**Fecal metabolites of older adults without osteoporosis in Hainan, China (negative-mode LC-MS)**

Stool was collected from community-dwelling adults aged 50 or over in Haikou, on the tropical island of Hainan, whose lumbar spine bone density was above the osteoporosis threshold (T-score above -2.5). Metabolites were extracted with cold methanol and profiled by untargeted reverse-phase liquid chromatography–mass spectrometry in negative ion mode. Feces contain host, dietary and gut-microbial products. The study asked how these relate to serum S-equol, an oestrogen-like compound that gut bacteria make from soy isoflavones.

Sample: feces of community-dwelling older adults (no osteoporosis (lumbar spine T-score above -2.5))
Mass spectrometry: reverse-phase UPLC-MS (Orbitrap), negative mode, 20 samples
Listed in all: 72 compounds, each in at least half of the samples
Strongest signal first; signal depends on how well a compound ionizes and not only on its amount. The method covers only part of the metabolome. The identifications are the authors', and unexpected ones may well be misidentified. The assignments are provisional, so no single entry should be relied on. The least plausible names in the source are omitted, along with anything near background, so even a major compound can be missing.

Isolithocholic acid
Arachidonic acid
Cholic acid
FA 20:3
3-Oxocholic acid
Glutamic acid
Uracil
Deoxycholic acid
Cholesterol sulfate
Alanine
12-Ketodeoxycholic acid
Arabinose
Glucuronic acid
Aspartic acid
Sulfate
FA 17:1
3-(3-Hydroxyphenyl)propionic acid sulfate
Adrenic acid
Thymidine
Gly-Leu
2'-Deoxyinosine
FA 20:2
Citrulline
Hydroxyphenyllactic acid
Enterolactone
Urolithin A
Azelaic acid
FA 20:1
Picolinic acid
Glu-Val
Indole-3-carboxaldehyde
Myristoleic acid
N-Acetylglutamic acid
Suberic acid
Glutaric acid
N2-Acetylornithine
N-Acetylneuraminic acid
5-Acetamidovaleric acid
N-Acetyllysine
Glu-Leu
gamma-Glu-Leu
LPE 18:0
3-Hydroxydodecanoic acid
Quinic acid
Capric acid
Met-Leu
Deoxyguanosine
Asn-Leu
5-Methyluridine
Fumaric acid
Gln-Leu
7-Methylguanine
Methylsuccinic acid
Tyr-Ile
Threonic acid
Ala-Pro
Asp-Leu
Enterodiol
Taurine
Glyceric acid
Indolelactic acid
4-Hydroxyproline
Caffeic acid
Glycitein
Pyridoxine
Leu-Lys
LPE 18:2
Cytidine
Met-Pro
Val-Met
Aconitic acid
Isethionic acid

Bile acids stand out at the top: cholic acid is joined by microbially modified forms such as isolithocholic, deoxycholic, 3-oxocholic and 12-ketodeoxycholic acid. Long-chain polyunsaturated fatty acids, arachidonic and adrenic acid among them, also rank high. Further down are compounds that gut bacteria produce from dietary plant polyphenols and lignans, such as enterolactone, enterodiol and urolithin A, along with the soy isoflavone glycitein.